**Trp-Ala**

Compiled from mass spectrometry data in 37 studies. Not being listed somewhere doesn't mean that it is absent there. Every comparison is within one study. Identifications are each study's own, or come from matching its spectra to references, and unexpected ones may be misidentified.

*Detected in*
feces (Mus musculus) — 4 studies
feces (Homo sapiens) — 2 studies
cecal contents (Mus musculus) — 2 studies
intestinal contents (Acrossocheilus fasciatus) — 1 study
cultured cells (Alexandrium pacificum) — 1 study
fruiting body (Auricularia heimuer) — 1 study
cultured cells (Bacillus siamensis) — 1 study
liver (Bos grunniens) — 1 study
rumen fluid (Bos taurus) — 1 study
intestine (Ctenopharyngodon idella) — 1 study
cecal contents (Gallus gallus) — 1 study
jejunal contents (Gallus gallus) — 1 study
cultured cells (Hannaella zeae) — 1 study
vagina (Homo sapiens) — 1 study
diabetic foot ulcer (Homo sapiens with Staphylococcus aureus) — 1 study
saliva (Homo sapiens) — 1 study
cultured cells (Komagataella phaffii) — 1 study
intestinal contents (Micropterus salmoides) — 1 study
colon contents (Mus musculus) — 1 study
leaf (Piper sarmentosum) — 1 study
flower (Piper sarmentosum) — 1 study
fruit (Piper sarmentosum) — 1 study
stem (Piper sarmentosum) — 1 study
cultured cells (Proteus mirabilis) — 1 study
cecal contents (Rattus norvegicus) — 1 study
cultured cells (Staphylococcus aureus) — 1 study
fermented vegetable (microbial community with Brassica napus with Allium chrysanthum) — 1 study

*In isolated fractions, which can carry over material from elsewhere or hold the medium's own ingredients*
cell suspension culture, soluble fraction (Arabidopsis thaliana) — 1 study
cultured cells, culture medium (Bacillus sp. HC-1) — 1 study
cultured cells, culture medium (Gordonia sp. HAEJ-1) — 1 study
Caco-2 cells, culture medium (Homo sapiens) — 1 study
cultured cells, culture medium (Lacticaseibacillus rhamnosus) — 1 study
leaf surface, surface exudates (Lactuca sativa with Escherichia coli) — 1 study
cultured cells, culture medium (Leucobacter sp. HA-1 with Bacillus sp. HC-1) — 1 study
cultured cells, culture medium (Leucobacter sp. HA-1 with Gordonia sp. HAEJ-1) — 1 study
cultured cells, culture medium (Saccharomyces cerevisiae) — 1 study
cultured cells, culture medium (Streptomyces sp. HU2014) — 1 study
cultured cells, culture medium (microbial community) — 1 study

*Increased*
LPS+OVA airway inflammation vs PBS control, females, in caecal contents of juvenile BALB/c mice: 2.2x (n=5)
fermentation day 5 vs day 0, in Huang Suan fermented vegetable made from young rapeseed pods and Allium chrysanthum: 2.9x (n=3)
fermentation day 10 vs day 0, in Huang Suan fermented vegetable made from young rapeseed pods and Allium chrysanthum: 2.1x (n=3)
fermentation day 15 vs day 0, in Huang Suan fermented vegetable made from young rapeseed pods and Allium chrysanthum: 2x (n=3)
fermentation day 20 vs day 0, in Huang Suan fermented vegetable made from young rapeseed pods and Allium chrysanthum: 2.1x (n=3)